## PE 39:3

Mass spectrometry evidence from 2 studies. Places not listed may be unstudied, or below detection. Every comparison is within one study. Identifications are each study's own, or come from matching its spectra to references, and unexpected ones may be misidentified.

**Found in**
* young adult (Caenorhabditis elegans) — 1 study
* ovary (Mytilus edulis) — 1 study
* testis (Mytilus edulis) — 1 study